# Metabolites detected in Chinese hamster ovary cells by negative-mode reverse-phase LC-MS

Chinese hamster ovary (CHO) cells were extracted with cold aqueous methanol and profiled by untargeted reverse-phase liquid chromatography–mass spectrometry in negative ionization mode. The work asked how apolipoprotein E (ApoE), a lipid-transport protein whose E4 variant alters lipid handling and mitochondrial function, affects cell metabolism. Here control and ApoE-related treated cells are pooled, so the page lists the compounds detected in the cells regardless of condition.

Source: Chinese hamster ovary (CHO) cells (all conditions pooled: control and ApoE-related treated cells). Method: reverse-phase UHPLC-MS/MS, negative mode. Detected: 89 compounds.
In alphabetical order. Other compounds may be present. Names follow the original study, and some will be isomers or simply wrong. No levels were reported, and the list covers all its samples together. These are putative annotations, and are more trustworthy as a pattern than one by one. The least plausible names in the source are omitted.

2-Hydroxybutyric acid; 2-Hydroxyglutaric acid; 2-Phosphoglyceric acid; 3-Phosphoglyceric acid; 5'-Methylthioadenosine; Adenosine; Adenylosuccinic acid; ADP; Adrenic acid; AMP; Aspartic acid; ATP; CDP; CDP-ethanolamine; Citric acid.
Deoxycytidine; Dephospho-CoA; Dimethylglycine; Docosahexaenoic acid; dTMP; FA 16:1; FA 20:2; FA 20:3; FA 20:4; FA 22:5; FAD; GDP; GDP-fucose; GlcCer 18:1;O2/16:0; Glu-Ile.
Glu-Phe; Glu-Thr; Glucose 6-phosphate; Glutamic acid; Glutamine; Glutathione; Glyceric acid; GMP; Guanine; Guanosine; Histidine; Hypoxanthine; Ile-Phe; IMP; Inosine.
Isocitric acid; Ketoleucine; Lactic acid; Leu-Leu; Leu-Tyr; Leu-Val; LPA 16:0; LPC 16:0; LPC 18:1; LPE 16:0; LPE 18:2; LPS 18:1; Lysine; Malic acid; Methionine.
Myristic acid; N-Acetylalanine; N-Acetylneuraminic acid; NADP+; Oleic acid; Pantetheine 4'-phosphate; Pantothenic acid; PE 16:0_18:2; PE 16:0_20:4; PG 16:0_18:1; Phenylalanine; Phosphocreatine; Phosphoenolpyruvic acid; Pyrophosphate; Pyruvic acid.
Sedoheptulose 7-phosphate; Stearic acid; Succinic acid; Sulfate; Taurine; Threonine; Thymidine; Tryptophan; Tyrosine; UDP; UDP-glucuronic acid; UDP-N-acetylglucosamine; UMP; Uridine.

Negative mode picks up many phosphorylated and acidic intermediates: nucleotides from mono- to triphosphates, nucleotide sugars such as UDP-glucose-derived UDP-glucuronic acid and UDP-N-acetylglucosamine, glycolytic and pentose-phosphate intermediates, and tricarboxylic acid cycle acids. Free fatty acids, including polyunsaturated ones such as adrenic and docosahexaenoic acid, and several lysophospholipids also appear. Names come from database matching in an untargeted survey, so isomers such as 2- and 3-phosphoglyceric acid or leucine- and isoleucine-containing dipeptides may not be fully resolved.